Central metabolites in the Chlamydomonas reinhardtii vip1-1 mutant under high light versus normal light

Chlamydomonas reinhardtii is a unicellular green alga. The vip1-1 strain carries a loss-of-function mutation in the kinase that makes the inositol pyrophosphates InsP7 and InsP8, signalling molecules that have been linked to nutrient and energy sensing. Here, mutant cells moved to high light were compared with mutant cells kept under normal light, using targeted measurements of sugar phosphates, nucleotides, organic acids and amino acids.

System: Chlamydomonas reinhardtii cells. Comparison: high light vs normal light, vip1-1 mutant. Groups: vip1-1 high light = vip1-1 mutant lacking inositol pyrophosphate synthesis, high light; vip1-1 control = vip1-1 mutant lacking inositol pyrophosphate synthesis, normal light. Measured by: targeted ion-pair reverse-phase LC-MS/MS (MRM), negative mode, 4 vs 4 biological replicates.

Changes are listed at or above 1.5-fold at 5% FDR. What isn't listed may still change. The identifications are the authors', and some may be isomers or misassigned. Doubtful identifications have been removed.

Of 44 compounds compared, 16 were higher and 2 lower in “vip1-1 high light” than in “vip1-1 control”.

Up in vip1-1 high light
  Ribulose 1,5-bisphosphate — 42x, 4/4 agree
  ATP — 13x, 4/4 agree
  UDP-glucose — 8.8x, 4/4 agree
  Phosphoenolpyruvic acid — 6.6x, 4/4 agree
  Aspartic acid — 5.9x, 4/4 agree
  Cystine — 4.3x, 4/4 agree
  3-Phosphoglyceric acid — 3.7x, 4/4 agree
  Glutathione disulfide — 2.7x, 4/4 agree
  Glutamine — 2.3x, 4/4 agree
  cis-Aconitic acid — 2.3x, 4/4 agree
  NAD+ — 2.1x, 4/4 agree
  NADP+ — 2.1x, 4/4 agree
  ADP-glucose — 1.8x, 4/4 agree
  Malic acid — 1.6x, 4/4 agree
  Citric acid — 1.5x, 4/4 agree
  Fumaric acid — 1.5x, 4/4 agree

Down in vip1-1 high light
  Glucose — 2.3x, 4/4 agree
  2-Oxoglutaric acid — 1.9x, 4/4 agree

The largest increases are in Calvin-Benson cycle and glycolytic phosphates, with ribulose 1,5-bisphosphate, 3-phosphoglycerate and phosphoenolpyruvate all higher, along with ATP and the starch and sugar precursors ADP-glucose and UDP-glucose. Glutathione disulfide and cystine also rise, which fits a more oxidized thiol pool under excess light. Free glucose and 2-oxoglutarate fall.